## Phospholipid changes in mouse EO771 breast cancer cells treated with palmitoleic acid

Palmitoleic acid (16:1n-7) is a monounsaturated fatty acid that stearoyl-CoA desaturase makes from palmitate, and adipocytes can release it during lipolysis. The study proposes that adipocytes next to a breast tumour release it and that this fuels cancer cell growth through membrane phospholipid remodelling. Mouse EO771 breast cancer cells were given 5 µM palmitoleic acid or the DMSO vehicle for 2 days, and their phospholipids were profiled by targeted negative-mode LC-MS.

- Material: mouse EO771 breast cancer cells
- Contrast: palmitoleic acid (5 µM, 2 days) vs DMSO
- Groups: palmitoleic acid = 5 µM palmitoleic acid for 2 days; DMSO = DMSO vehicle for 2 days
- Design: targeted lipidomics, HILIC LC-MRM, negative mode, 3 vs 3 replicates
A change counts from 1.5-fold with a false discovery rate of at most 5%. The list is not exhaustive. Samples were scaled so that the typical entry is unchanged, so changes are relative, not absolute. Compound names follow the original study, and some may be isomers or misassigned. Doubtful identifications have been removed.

Of 94 compounds tested, 18 were higher and 30 lower in “palmitoleic acid” than in “DMSO”.

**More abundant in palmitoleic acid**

| molecule | fold | consistent replicates |
| --- | --- | --- |
| LPE 16:1 | 5.3× | 3/3 |
| PE 16:0_16:1 | 4.6× | 3/3 |
| PC 16:1_18:1 | 3.9× | 3/3 |
| PE 18:1_22:4 | 3.9× | 3/3 |
| PI 18:0_18:2 | 3.3× | 3/3 |
| PE 18:1_22:5 | 3× | 3/3 |
| LPC 16:1 | 2.5× | 3/3 |
| PE 18:0_20:3 | 2.5× | 3/3 |
| PE P-18:0_22:4 | 2.3× | 3/3 |
| PE P-18:1_20:4 | 2.3× | 3/3 |
| PE 18:0_18:2 | 2.2× | 3/3 |
| PE 18:1_18:2 | 2× | 3/3 |
| PE P-18:0_18:2 | 1.8× | 3/3 |
| PC 16:1_18:0 | 1.8× | 3/3 |
| PE 18:0_22:4 | 1.7× | 3/3 |
| PE 18:1_22:6 | 1.6× | 3/3 |
| PE P-18:0_22:5 | 1.6× | 3/3 |
| PE 18:1_18:1 | 1.6× | 3/3 |

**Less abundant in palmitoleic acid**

| name | fold | consistent replicates |
| --- | --- | --- |
| PC 16:0_20:3 | 4.2× | 3/3 |
| PI 16:0_20:4 | 3× | 3/3 |
| PC 18:0_18:1 | 3× | 3/3 |
| PI 16:0_18:1 | 2.6× | 3/3 |
| LPE 18:0 | 2.3× | 3/3 |
| PC 16:0_18:2 | 2.3× | 3/3 |
| PC 16:0_18:1 | 2.2× | 3/3 |
| PI 18:1_20:4 | 2.2× | 3/3 |
| PG 18:0_18:2 | 2.2× | 3/3 |
| PC 16:0_20:4 | 2.2× | 3/3 |
| PC 16:0_18:0 | 2.1× | 3/3 |
| PI 16:0_20:3 | 2.1× | 3/3 |
| LPE 16:0 | 2× | 3/3 |
| PE O-18:0_20:4 | 1.9× | 3/3 |
| PE O-16:0_18:1 | 1.9× | 3/3 |
| PC 18:0_18:2 | 1.9× | 3/3 |
| PC 18:0_22:6 | 1.8× | 3/3 |
| PI 18:1_18:1 | 1.8× | 3/3 |
| PS 16:0_20:4 | 1.8× | 3/3 |
| PG 16:0_18:2 | 1.8× | 3/3 |
| PC 14:0_16:0 | 1.7× | 3/3 |
| PC 18:0_22:5 | 1.7× | 3/3 |
| PC 18:0_20:3 | 1.7× | 3/3 |
| PC 14:0_18:1 | 1.7× | 3/3 |
| PE O-16:0_20:4 | 1.6× | 3/3 |
| PC 16:0_22:6 | 1.6× | 3/3 |
| PE 16:0_20:4 | 1.6× | 3/3 |
| PC 16:0_22:5 | 1.6× | 3/3 |
| LPC 18:0 | 1.5× | 3/3 |
| PS 18:0_20:4 | 1.5× | 3/3 |

Several species carrying a 16:1 chain rise, including LPE 16:1, PE 16:0_16:1, PC 16:1_18:1, LPC 16:1 and PC 16:1_18:0, which fits incorporation of the added fatty acid. Many PE species increase, while many PC and PI species fall, among them PC 16:0_18:1, PC 18:0_18:1 and PI 16:0_18:1.